== PC 42:6 ==

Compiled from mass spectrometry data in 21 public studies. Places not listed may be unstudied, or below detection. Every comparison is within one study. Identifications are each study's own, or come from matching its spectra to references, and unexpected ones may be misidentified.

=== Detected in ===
* blood plasma (Homo sapiens): 3 studies
* heart (Mus musculus): 3 studies
* blood serum (Homo sapiens): 2 studies
* intestinal contents (Cyprinus carpio): 1 study
* blood plasma (Gadus morhua): 1 study
* peripheral blood mononuclear cells (Homo sapiens): 1 study
* foreskin fibroblasts (Homo sapiens): 1 study
* Huh7 cells (Homo sapiens): 1 study
* neuroblastoma PDX-derived organoid cells (Homo sapiens): 1 study
* esophageal squamous cell carcinoma cells (Homo sapiens): 1 study
* blood plasma (Macaca fascicularis with Plasmodium knowlesi): 1 study
* bone marrow plasma (Macaca fascicularis with Plasmodium knowlesi): 1 study
* blood plasma (Macaca mulatta with Plasmodium knowlesi): 1 study
* liver (Mus musculus): 1 study
* kidney (Mus musculus): 1 study
* ovary (Mytilus edulis): 1 study
* testis (Mytilus edulis): 1 study
* blood plasma (Rattus norvegicus): 1 study

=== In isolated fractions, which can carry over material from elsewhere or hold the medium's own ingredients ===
* bone marrow, blood plasma (Macaca mulatta with Plasmodium knowlesi): 1 study

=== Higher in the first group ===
* 6-month convalescence vs acute COVID-19 [EDTA blood plasma of adults]: 1.8-fold (n=117)

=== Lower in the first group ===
* acute COVID-19 (at hospital admission) vs healthy controls [EDTA blood plasma of adults]: 1.5-fold (n=28)

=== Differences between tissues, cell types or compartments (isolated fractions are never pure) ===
* ovary vs testis [Mytilus edulis]: 1.6-fold lower (n=43)